# Val-Val

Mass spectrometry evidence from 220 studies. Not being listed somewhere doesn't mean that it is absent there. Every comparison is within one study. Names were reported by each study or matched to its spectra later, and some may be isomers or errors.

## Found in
• feces (Mus musculus) — 31 studies
• feces (Homo sapiens) — 18 studies
• colon contents (Mus musculus) — 9 studies
• cecal contents (Mus musculus) — 7 studies
• liver (Mus musculus) — 6 studies
• saliva (Homo sapiens) — 3 studies
• intestinal contents (Mus musculus) — 3 studies
• colon (Mus musculus) — 3 studies
• feces (Rattus norvegicus) — 3 studies
• cecal contents (Rattus norvegicus) — 3 studies
• rumen fluid (Bos taurus) — 2 studies
• cecal contents (Gallus gallus) — 2 studies
• cultured cells (Klebsiella pneumoniae) — 2 studies
• intestinal contents (Larimichthys crocea) — 2 studies
• tumor-associated macrophages (Mus musculus) — 2 studies
• rumen fluid (Ovis aries) — 2 studies
• longissimus dorsi muscle (Ovis aries) — 2 studies
• blood serum (Rattus norvegicus) — 2 studies
• cultured cells (Staphylococcus aureus) — 2 studies
• mycelium (Verticillium dahliae) — 2 studies
• intestinal contents (Acrossocheilus fasciatus) — 1 study
• cultured cells (Aeromonas veronii) — 1 study
• cultured cells (Alexandrium pacificum) — 1 study
• feces (Andrias davidianus) — 1 study
• hindgut (Apis mellifera) — 1 study
• abdomen (Apis mellifera) — 1 study
• hemolymph (Apis mellifera) — 1 study
• whole plant (Arabidopsis thaliana) — 1 study
• polyp (Aurelia coerulea) — 1 study
• polyp (Aurelia coerulea with Bacillus paramycoides) — 1 study
• fruiting body (Auricularia heimuer) — 1 study
• cultured cells (Bacillus siamensis) — 1 study
• whole larva (Bombyx mori) — 1 study
• liver (Bos grunniens) — 1 study
• rumen fluid (Bos grunniens) — 1 study
• jejunal contents (Bos taurus) — 1 study
• feces (Bos taurus) — 1 study
• leaf (Camellia sinensis) — 1 study
• rumen fluid (Capra hircus) — 1 study
• feces (Capra hircus) — 1 study
• antler tip mesenchyme (Cervus nippon) — 1 study
• leaf (Chimonobambusa quadrangularis) — 1 study
• cultured cells (Chlorella) — 1 study
• cultured cells (Chlorella sp.) — 1 study
• pistil (Clematis) — 1 study
• hindgut (Cyprinus carpio) — 1 study
• hindgut (Cyprinus carpio with Aeromonas hydrophila) — 1 study
• intestinal contents (Cyprinus carpio) — 1 study
• larva (Danio rerio) — 1 study
• bulbil (Dioscorea polystachya) — 1 study
• brain (Eleutheronema tetradactylum) — 1 study
• intestine (Eleutheronema tetradactylum) — 1 study
• liver (Eleutheronema tetradactylum) — 1 study
• cultured cells (Escherichia coli) — 1 study
• cecum (Gallus gallus) — 1 study
• jejunal contents (Gallus gallus) — 1 study
• cultured cells (Hannaella zeae) — 1 study
• liver (Homo sapiens) — 1 study
• HONE-1 cells (Homo sapiens) — 1 study
• T47D cells (Homo sapiens) — 1 study
• vagina (Homo sapiens) — 1 study
• bronchoalveolar lavage fluid (Homo sapiens) — 1 study
• HEK293 cells (Homo sapiens) — 1 study
• stomach (Homo sapiens) — 1 study
• diabetic foot ulcer (Homo sapiens with Staphylococcus aureus) — 1 study
• AGS cells (Homo sapiens) — 1 study
• colon (Homo sapiens) — 1 study
• A549 cells (Homo sapiens) — 1 study
• A549 cells (Homo sapiens with Alphainfluenzavirus influenzae) — 1 study
• corneal epithelial cells (Homo sapiens) — 1 study
• corneal epithelial cells (Homo sapiens with Panax notoginseng) — 1 study
• blood serum (Homo sapiens) — 1 study
• uterine fluid (Homo sapiens) — 1 study
• colorectum (Homo sapiens) — 1 study
• cultured cells (Komagataella phaffii) — 1 study
• colon (Macaca fascicularis) — 1 study
• hepatopancreas (Macrobrachium rosenbergii) — 1 study
• flower bud (Malus domestica) — 1 study
• intestinal contents (Micropterus salmoides) — 1 study
• cecal contents (Mus musculus with Clostridioides difficile) — 1 study
• feces (Mus musculus with Romboutsia ilealis) — 1 study
• hematopoietic stem cells (Mus musculus) — 1 study
• heart (Mus musculus) — 1 study
• heart left ventricle (Mus musculus) — 1 study
• blood serum (Mus musculus) — 1 study
• hepatocellular carcinoma (Mus musculus) — 1 study
• feces (Mus musculus with Limosilactobacillus fermentum) — 1 study
• 4T1 tumor (Mus musculus) — 1 study
• feces (Mus musculus with Saccharomyces boulardii) — 1 study
• intestine (Mus musculus) — 1 study
• colonic contents (Mus musculus) — 1 study
• gut contents (Mus musculus) — 1 study
• intestinal contents (Mus musculus with Escherichia coli) — 1 study
• stomach (Mus musculus) — 1 study
• bone marrow-derived macrophages (Mus musculus) — 1 study
• cerebral cortex (Mus musculus) — 1 study
• leaf (Nicotiana tabacum) — 1 study
• cultured cells (Nostoc sp.) — 1 study
• colonic contents (Ovis aries) — 1 study
• feces (Ovis aries) — 1 study
• rumen contents (Ovis aries) — 1 study
• cultured cells (Pasteurella multocida) — 1 study
• gill (Penaeus vannamei) — 1 study
• mycelium (Penicillium italicum) — 1 study
• pod (Phaseolus vulgaris) — 1 study
• leaf (Populus deltoides) — 1 study
• phloem (Populus deltoides) — 1 study
• cultured cells (Pseudomonas protegens) — 1 study
• blood plasma (Rattus norvegicus) — 1 study
• esophagus (Rattus norvegicus) — 1 study
• feces (Rhinolophus ferrumequinum) — 1 study
• cultured cells (Salmonella enterica) — 1 study
• intestinal contents (Siniperca chuatsi) — 1 study
• fruit (Solanum lycopersicum) — 1 study
• shoot (Solanum tuberosum) — 1 study
• root (Sorghum bicolor) — 1 study
• cultured cells (Streptomyces clavuligerus) — 1 study
• feces (Sus scrofa) — 1 study
• colon contents (Sus scrofa) — 1 study
• placenta (Sus scrofa) — 1 study
• sausage (Sus scrofa) — 1 study
• longissimus dorsi muscle (Sus scrofa) — 1 study
• feces (Trachemys scripta elegans) — 1 study
• anther (Triticum aestivum with Fusarium graminearum) — 1 study
• leaf (Zea mays) — 1 study
• fermented mung bean sour liquid (microbial community with Vigna radiata) — 1 study
• forest soil (microbial community) — 1 study
• agricultural soil (microbial community) — 1 study
• fermented vegetable (microbial community with Brassica napus with Allium chrysanthum) — 1 study
• stinky tofu brine (microbial community with Glycine max) — 1 study

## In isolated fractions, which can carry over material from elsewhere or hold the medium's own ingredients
• cultured cells, culture medium (Saccharomyces cerevisiae) — 2 studies
• cultured cells, culture medium (Akkermansia muciniphila) — 1 study
• cultured cells, extracellular vesicles (Bacillus subtilis) — 1 study
• urine, extracellular vesicles (Homo sapiens) — 1 study
• gastric cancer organoids, culture medium (Homo sapiens) — 1 study
• hepatocytes, culture medium (Homo sapiens) — 1 study
• cultured cells, culture medium (Lacticaseibacillus rhamnosus) — 1 study
• leaf surface, surface exudates (Lactuca sativa with Escherichia coli) — 1 study
• cultured cells, culture medium (Limosilactobacillus fermentum) — 1 study
• root, root exudates (Musa acuminata) — 1 study
• cultured cells, culture medium (Saccharomyces cerevisiae with Weissella confusa) — 1 study
• cultured cells, culture medium (Staphylococcus aureus) — 1 study
• cultured cells, culture medium (Streptomyces sp. HU2014) — 1 study
• cultured cells, culture medium (Weissella confusa) — 1 study
• cultured cells, culture medium (microbial community) — 1 study
• synthetic bacterial community culture, culture medium (microbial community) — 1 study

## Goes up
• Fusarium graminearum co-culture 24 h vs 0 h [anthers of Triticum aestivum plants at flowering]: 4.4-fold (n=3)
• high-fat diet vs normal chow, both under normal light/dark cycle [cecal contents of male C57BL/6J mice]: 11-fold (n=6)
• LPS+OVA airway inflammation vs PBS control, females [caecal contents of juvenile BALB/c mice]: 2.6-fold (n=5)
• ssrA (tmRNA) deletion vs wild type [Aeromonas veronii C4 cells]: 1.9-fold (n=6)
• uric acid (6400 µmol/L, 48 h) vs MRS medium alone [conditioned MRS medium of Lacticaseibacillus rhamnosus M2b cultures]: 3.2-fold (n=6)
• sarafloxacin-resistant vs susceptible strain evolved from the same parent [Salmonella enterica serovar Typhimurium CICC21484 cells grown in LB to exponential phase]: 7.9-fold (n=6)
• 1% mucin in drinking water (1 month) vs normal water [feces of male C57BL/6N mice]: 5.5-fold (n=5)
• royal jelly vs no supplement, both on ethanol diet [feces of male C57BL/6J mice]: 2.4-fold (n=6)
• high-fat diet vs control diet [feces of mice]: 3.2-fold (n=3)
• fermentation day 10 vs day 0 [Huang Suan fermented vegetable made from young rapeseed pods and Allium chrysanthum]: 1.6-fold (n=3)
• fermentation day 15 vs day 0 [Huang Suan fermented vegetable made from young rapeseed pods and Allium chrysanthum]: 1.7-fold (n=3)
• fermentation day 20 vs day 0 [Huang Suan fermented vegetable made from young rapeseed pods and Allium chrysanthum]: 1.6-fold (n=3)
• LPS-induced sepsis vs untreated [intestine of C57BL/6 mice]: 3.1-fold (n=7)
• PEG-6000 osmotic stress (96 h) vs before treatment [leaves of Zea mays B73 seedlings]: 1.8-fold (n=3)
• storage at 20 °C for 8 days vs day 0 [preservative-free low-temperature pork sausage in natural porcine casing]: 4.4-fold (n=6)
• storage at 20 °C for 10 days vs day 0 [preservative-free low-temperature pork sausage in natural porcine casing]: 4.2-fold (n=6)
• storage at 20 °C for 12 days vs day 0 [preservative-free low-temperature pork sausage in natural porcine casing]: 12-fold (n=6)
• 15 days vs 0 days of fermentation [Changsha stinky tofu fermentation brine]: 2-fold (n=6)
• 45 days vs 0 days of fermentation [Changsha stinky tofu fermentation brine]: 6.4-fold (n=6)
• 60 days vs 0 days of fermentation [Changsha stinky tofu fermentation brine]: 2.4-fold (n=6)

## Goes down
• influenza A H1N1 (WSN) infection vs mock [human A549 lung adenocarcinoma cells]: 2.1-fold (n=6)
• expansion stage (115 days) vs initiation stage (70 days) [bulbils of field-grown Tiegun yam (Dioscorea polystachya)]: 1.6-fold (n=6)
• maturation stage (about 175-180 days) vs expansion stage (115 days) [bulbils of field-grown Tiegun yam (Dioscorea polystachya)]: 1.8-fold (n=6)
• intestinal Muc2 knockout vs wild type, both with cerulein-induced acute pancreatitis [cecal contents of mice]: 1.8-fold (n=5)
• Weissella confusa-conditioned medium vs fresh YPDM [culture supernatant of Saccharomyces cerevisiae F23]: 1.9-fold (n=3)
• after vs before S. cerevisiae F23 cultivation in Weissella-conditioned medium [culture supernatant of Saccharomyces cerevisiae F23 vs culture supernatant of Weissella confusa AR1038 grown in YPDM, filter-sterilized]: 10-fold (n=3)
• Sphingomonas paucimobilis-conditioned vs uninoculated LB medium [LB broth culture supernatant for Sphingomonas paucimobilis]: 6.2-fold (n=3)
• infants vs their mothers, 3 months postpartum [stool of human infants vs stool of postpartum mothers]: 7.7-fold (n=41)
• doxorubicin (5 mg/kg weekly, 5 weeks) vs saline [feces of male C57BL/6 mice]: 2-fold (n=8)
• post-cholecystectomy diarrhea vs healthy [human stool]: 3.5-fold (n=17)
• cefaclor exposure vs no antibiotic [feces of male C57BL/6J mice]: 1.7-fold (n=10)
• 24 h fasting vs ad libitum feeding [intestinal contents of male C57BL/6J mice]: 5.7-fold (n=5)
• calcium and magnesium deficiency vs complete Hoagland's solution [leaves (7th leaf, midrib removed, at flower budding) of cigar tobacco Nicotiana tabacum cultivar Haiyan 101]: 4.8-fold (n=6)